Title: Mouse brain metabolite changes 3 days after Coxsackievirus A6 infection, positive-ion LC-MS

Whole brains from ICR mice infected with Coxsackievirus A6 were compared with brains from uninfected mice 3 days after infection. This virus causes hand, foot and mouth disease, and severe cases involve the brain. Metabolites were measured by untargeted positive-mode LC-MS.

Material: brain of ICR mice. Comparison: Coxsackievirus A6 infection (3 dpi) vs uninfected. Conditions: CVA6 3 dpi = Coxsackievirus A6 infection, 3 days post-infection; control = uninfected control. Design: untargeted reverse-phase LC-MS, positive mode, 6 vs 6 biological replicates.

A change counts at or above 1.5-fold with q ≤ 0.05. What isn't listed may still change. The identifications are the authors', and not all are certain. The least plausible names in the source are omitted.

Of 36 compounds compared, 2 were higher and 9 lower in “CVA6 3 dpi” than in “control”.

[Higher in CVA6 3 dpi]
CAR 4:0: 7.6x, 6/6 agree; 1-Methylnicotinamide: 4.8x, 6/6 agree.

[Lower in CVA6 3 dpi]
Methionine: 2.7x, 6/6 agree; 1-Methylhistamine: 2.4x, 6/6 agree; CAR 16:0: 2.3x, 6/6 agree; Glycerophosphocholine: 1.9x, 6/6 agree; GABA: 1.8x, 6/6 agree; Arginine: 1.7x, 6/6 agree; N-Acetylaspartic acid: 1.7x, 6/6 agree; Tyrosine: 1.6x, 6/6 agree.
Methionine sulfoxide: 1.6x, 6/6 agree.

Butyrylcarnitine (CAR 4:0) and 1-methylnicotinamide rise strongly. Methionine, tyrosine, arginine and GABA are lower, as is the neuronal metabolite N-acetylaspartate.